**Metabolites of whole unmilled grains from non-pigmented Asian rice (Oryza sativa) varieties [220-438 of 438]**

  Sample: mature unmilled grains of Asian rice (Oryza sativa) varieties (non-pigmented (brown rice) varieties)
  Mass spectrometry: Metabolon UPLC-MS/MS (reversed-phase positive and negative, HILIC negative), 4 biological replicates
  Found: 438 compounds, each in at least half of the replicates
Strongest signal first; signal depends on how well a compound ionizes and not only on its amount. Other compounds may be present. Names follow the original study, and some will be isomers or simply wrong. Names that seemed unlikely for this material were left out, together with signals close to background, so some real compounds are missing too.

| Rank | Name | Found in |
| --- | --- | --- |
| 220 | LPI 18:1 | 4/4 |
| 221 | LPE 18:0 | 4/4 |
| 222 | gamma-Glutamyl-2-aminobutyric acid | 4/4 |
| 223 | Cysteine-glutathione disulfide | 4/4 |
| 224 | CAR 2:0 | 4/4 |
| 225 | 3-Hydroxyhexadecanoic acid | 4/4 |
| 226 | Carotene diol | 4/4 |
| 227 | Cer 18:0;O2/16:0 | 4/4 |
| 228 | Nicotinamide | 4/4 |
| 229 | Inosine | 4/4 |
| 230 | Uracil | 4/4 |
| 231 | Citrulline | 4/4 |
| 232 | DGDG 18:2_18:3 (tentative) | 4/4 |
| 233 | PE 18:0_18:1 | 4/4 |
| 234 | Xanthine | 4/4 |
| 235 | Oxalic acid | 4/4 |
| 236 | PI 18:1_18:1 | 4/4 |
| 237 | gamma-Glu-Ala | 4/4 |
| 238 | N-Acetylhistidine | 4/4 |
| 239 | N-Acetylarginine | 4/4 |
| 240 | Cerebronic acid (tentative) | 4/4 |
| 241 | 3,4-Dihydroxybutyric acid | 4/4 |
| 242 | Vanillin | 4/4 |
| 243 | Guanosine | 4/4 |
| 244 | 2,3-Dihydroxy-2-methylbutanoic acid | 4/4 |
| 245 | Caproic acid | 4/4 |
| 246 | Deoxyadenosine | 4/4 |
| 247 | gamma-Glu-Val | 4/4 |
| 248 | LPA 18:2 (tentative) | 4/4 |
| 249 | Arabinose | 3/4 |
| 250 | delta-Tocopherol | 4/4 |
| 251 | N-Acetylputrescine | 4/4 |
| 252 | Trehalose | 4/4 |
| 253 | 3-Hydroxyisovaleric acid | 4/4 |
| 254 | Dimethylethanolamine | 4/4 |
| 255 | Dimethylglycine | 4/4 |
| 256 | 2-Oxoglutaric acid | 4/4 |
| 257 | 6-Oxopiperidine-2-carboxylic acid | 4/4 |
| 258 | Galactosylglycerol | 4/4 |
| 259 | 2-Hydroxyglutaric acid | 4/4 |
| 260 | LPG 18:0 | 4/4 |
| 261 | 2-Hydroxy-3-methylbutyric acid | 4/4 |
| 262 | Vanillic acid | 4/4 |
| 263 | Maltitol or Lactitol or Cellobiitol or Palatinitol | 4/4 |
| 264 | Glycerophosphoserine (tentative) | 4/4 |
| 265 | Syringaldehyde | 4/4 |
| 266 | MGMG 18:3 (tentative) | 4/4 |
| 267 | 4-Hydroxybenzoic acid | 4/4 |
| 268 | PC 16:0_18:0 | 4/4 |
| 269 | DG 16:0_18:3 (tentative) | 4/4 |
| 270 | 2-Oxoarginine (tentative) | 4/4 |
| 271 | MGMG 16:0 (tentative) | 4/4 |
| 272 | 2,3-Dihydroxybutyric acid | 4/4 |
| 273 | Mevalonic acid | 4/4 |
| 274 | Glycerol 3-phosphate | 4/4 |
| 275 | N-Acetylasparagine | 4/4 |
| 276 | NAD+ | 4/4 |
| 277 | LPG 18:1 (tentative) | 4/4 |
| 278 | N6-Methyllysine | 3/4 |
| 279 | Kynurenine | 4/4 |
| 280 | Methionine | 4/4 |
| 281 | Hercynine (tentative) | 4/4 |
| 282 | LPA 16:0 | 4/4 |
| 283 | Tyramine | 3/4 |
| 284 | Tryptamine | 4/4 |
| 285 | N-Acetylglucosaminylasparagine | 4/4 |
| 286 | Mannose | 4/4 |
| 287 | Glutaric acid | 4/4 |
| 288 | 2-Hydroxyadipic acid | 4/4 |
| 289 | Anthranilic acid | 4/4 |
| 290 | Hypoxanthine | 4/4 |
| 291 | FA 20:2 | 4/4 |
| 292 | DGDG 16:0_18:3 | 4/4 |
| 293 | AMP | 4/4 |
| 294 | Cytidine | 4/4 |
| 295 | 2-Keto-gluconic acid | 3/4 |
| 296 | 1,5-Anhydroglucitol | 4/4 |
| 297 | 4-Hydroxybutyric acid | 4/4 |
| 298 | Mevalonolactone | 4/4 |
| 299 | PE 16:0_16:0 (tentative) | 4/4 |
| 300 | FA 14:2 (tentative) | 4/4 |
| 301 | DG 34:3 (tentative) | 4/4 |
| 302 | Glutathione | 4/4 |
| 303 | Pimelic acid | 4/4 |
| 304 | Stachyose | 4/4 |
| 305 | 2,3-Dihydroxyisovaleric acid | 4/4 |
| 306 | Benzoic acid | 4/4 |
| 307 | Glucuronic acid | 3/4 |
| 308 | Cysteine | 4/4 |
| 309 | Nicotinamide riboside | 4/4 |
| 310 | N5-Acetylornithine | 4/4 |
| 311 | Acetylcholine | 4/4 |
| 312 | 3-Methylglutaric acid or 2-Methylglutaric acid | 4/4 |
| 313 | Adipic acid | 4/4 |
| 314 | Oxindole-3-acetic acid | 4/4 |
| 315 | Imidazolelactic acid | 4/4 |
| 316 | PA 16:0_18:1 | 4/4 |
| 317 | Shikimic acid | 4/4 |
| 318 | 4-Hydroxybenzyl alcohol | 4/4 |
| 319 | Suberic acid | 4/4 |
| 320 | Cer 18:1;O2/16:0 | 4/4 |
| 321 | 3-Aminoisobutyric acid | 3/4 |
| 322 | Orotic acid | 4/4 |
| 323 | Undecanedioic acid | 4/4 |
| 324 | Pheophytin a | 2/4 |
| 325 | Allantoic acid | 4/4 |
| 326 | LPG 18:3 (tentative) | 4/4 |
| 327 | Cysteic acid | 4/4 |
| 328 | N-Acetyltryptophan | 3/4 |
| 329 | 2-Isopropylmalic acid | 4/4 |
| 330 | Feruloylquinic acid | 4/4 |
| 331 | Hexadecanedioic acid | 4/4 |
| 332 | LPA 18:1 | 4/4 |
| 333 | Pantoic acid | 4/4 |
| 334 | Salicylate glucoside | 4/4 |
| 335 | Syringic acid | 4/4 |
| 336 | Sinapic acid | 4/4 |
| 337 | gamma-Glu-His | 4/4 |
| 338 | Cysteinesulfinic acid | 4/4 |
| 339 | 2'-O-Methyladenosine | 3/4 |
| 340 | 2-Hydroxybutyric acid or 2-Hydroxyisobutyric acid | 3/4 |
| 341 | Pseudouridine | 4/4 |
| 342 | Ascorbic acid | 4/4 |
| 343 | Phenylacetylaspartic acid | 4/4 |
| 344 | 3-Indoleglyoxylic acid | 4/4 |
| 345 | Isocitric lactone | 4/4 |
| 346 | Indole-3-carboxylic acid | 4/4 |
| 347 | Gentisic acid 5-glucoside | 4/4 |
| 348 | 2-Hydroxy-3-methylpentanoic acid | 4/4 |
| 349 | S-Methylcysteine | 3/4 |
| 350 | Caffeic acid | 4/4 |
| 351 | 3-Methylglutaconic acid | 4/4 |
| 352 | Gly-Val | 4/4 |
| 353 | DGMG 18:3 (tentative) | 4/4 |
| 354 | 3-Methyl-2-oxobutanoic acid | 3/4 |
| 355 | gamma-Glu-Ile (tentative) | 3/4 |
| 356 | PC 16:1_18:3 (tentative) | 3/4 |
| 357 | MGDG 16:0_18:3 (tentative) | 3/4 |
| 358 | 3-Amino-2-piperidone | 4/4 |
| 359 | 3-Hydroxyoctanoic acid | 4/4 |
| 360 | Ergothioneine | 3/4 |
| 361 | Isomaltose | 2/4 |
| 362 | 4-Hydroxyglutamic acid | 3/4 |
| 363 | Protocatechuic acid | 4/4 |
| 364 | Pheophorbide A | 2/4 |
| 365 | N6-Methyladenosine | 4/4 |
| 366 | 2'-O-Methylcytidine | 3/4 |
| 367 | Isovitexin | 3/4 |
| 368 | S-Adenosylhomocysteine | 4/4 |
| 369 | Deoxycytidine | 3/4 |
| 370 | Pyridoxamine 5'-phosphate | 4/4 |
| 371 | N-Acetylaspartic acid | 4/4 |
| 372 | N-Formylanthranilic acid | 4/4 |
| 373 | S-Methylglutathione | 3/4 |
| 374 | Ketoleucine | 3/4 |
| 375 | DG 16:0_18:1 (tentative) | 2/4 |
| 376 | 5-Methylthioribose (tentative) | 3/4 |
| 377 | 3-Ureidopropionic acid | 3/4 |
| 378 | Chrysoeriol | 3/4 |
| 379 | 4-Hydroxyphenyllactic acid | 4/4 |
| 380 | Sebacic acid | 4/4 |
| 381 | Ribose | 3/4 |
| 382 | 3-Methyl-2-oxovaleric acid | 3/4 |
| 383 | gamma-Glu-Lys | 3/4 |
| 384 | Kynurenic acid | 3/4 |
| 385 | Thymidine | 4/4 |
| 386 | Abscisic acid | 4/4 |
| 387 | Indolelactic acid | 4/4 |
| 388 | Pterin | 4/4 |
| 389 | Ribitol | 3/4 |
| 390 | Tartronic acid | 4/4 |
| 391 | Riboflavin | 4/4 |
| 392 | Dodecanedioic acid | 4/4 |
| 393 | Cystine | 3/4 |
| 394 | Xanthurenic acid | 3/4 |
| 395 | N-Acetyltyrosine | 4/4 |
| 396 | Dihydrouridine | 3/4 |
| 397 | 2-Hydroxycaproic acid | 4/4 |
| 398 | Saccharopine | 3/4 |
| 399 | gamma-Glu-Cys | 2/4 |
| 400 | Ribulose or Xylulose | 2/4 |
| 401 | gamma-Glu-Met | 3/4 |
| 402 | gamma-Glu-Gln | 3/4 |
| 403 | Nicotinic acid mononucleotide | 3/4 |
| 404 | Phenylacetic acid | 4/4 |
| 405 | N-Acetylvaline | 4/4 |
| 406 | N-Acetylmethionine | 4/4 |
| 407 | 5-Methylcytidine | 2/4 |
| 408 | 2-Hydroxyisocaproic acid | 3/4 |
| 409 | Catechin | 4/4 |
| 410 | Xanthosine | 4/4 |
| 411 | N-Acetylphenylalanine | 4/4 |
| 412 | 1-Methyladenosine | 2/4 |
| 413 | Desaminotyrosine | 4/4 |
| 414 | FA 16:1;DC (tentative) | 3/4 |
| 415 | N-Acetylglutamine | 3/4 |
| 416 | N6-Acetyllysine | 3/4 |
| 417 | 3-(3-Amino-3-carboxypropyl)uridine (tentative) | 4/4 |
| 418 | N-Acetylcadaverine | 2/4 |
| 419 | N-Acetylisoleucine | 3/4 |
| 420 | Taxifolin | 3/4 |
| 421 | N-Acetylleucine | 4/4 |
| 422 | 5-Methyluridine | 4/4 |
| 423 | Indole-3-acetyl-aspartic acid | 3/4 |
| 424 | 7-Methylguanine | 4/4 |
| 425 | Cys-Gly | 2/4 |
| 426 | Coniferyl aldehyde | 3/4 |
| 427 | FA 16:3 | 3/4 |
| 428 | Spermidine | 2/4 |
| 429 | 2,4,6-Trihydroxybenzoic acid | 4/4 |
| 430 | 4-Hydroxyphenylpyruvic acid | 3/4 |
| 431 | SQMG 18:2 (tentative) | 2/4 |
| 432 | Tyrosol | 3/4 |
| 433 | Phenyllactic acid | 2/4 |
| 434 | 3-Hydroxyhexanoic acid | 3/4 |
| 435 | Apigenin | 2/4 |
| 436 | Gentisic acid | 2/4 |
| 437 | Eriodictyol | 2/4 |
| 438 | Thymine | 2/4 |